Small molecules in mouse fetal heart at embryonic day 15.5

Hearts were dissected from mouse fetuses at embryonic day 15.5 and their small molecules profiled by reverse-phase liquid chromatography–mass spectrometry in negative ion mode. The fetal heart relies largely on glucose and lactate for energy, switching towards fatty acid oxidation after birth.

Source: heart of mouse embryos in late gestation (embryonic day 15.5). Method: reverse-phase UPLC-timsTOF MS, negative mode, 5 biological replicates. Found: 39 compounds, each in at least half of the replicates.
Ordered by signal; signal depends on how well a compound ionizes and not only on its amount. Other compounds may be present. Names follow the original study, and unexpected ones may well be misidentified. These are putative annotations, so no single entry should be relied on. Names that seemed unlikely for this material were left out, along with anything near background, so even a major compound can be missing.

Glucose 6-phosphate; Inosine; IMP; Palmitic acid; Adenylosuccinic acid; Glutathione disulfide; Taurine; UDP-N-acetylgalactosamine; Pantothenic acid; UMP; Citric acid; Stearic acid; GMP; Tryptophan; Uridine; Ribulose 5-phosphate; Glutathione; ADP; Tyrosine; Dihydroxyacetone phosphate; Phenylalanine; UDP-glucuronic acid; Malic acid.
N-Acetylaspartic acid; Aspartic acid; Gluconic acid; Pyroglutamic acid; Hypoxanthine; Cytidine 3'-monophosphate; Glutamine; GDP; Cytidine; Lysine; Azelaic acid; N-Acetylmethionine; Threonic acid; N4-Acetylcytidine; Histidine: seen in 4 of 5; Gly-Ile.

Glucose 6-phosphate, the entry point to glycolysis and glycogen synthesis, is the strongest signal, in line with glucose-based fetal heart metabolism. IMP and adenylosuccinate, intermediates of the purine nucleotide cycle that is active in muscle, also rank high, as does taurine.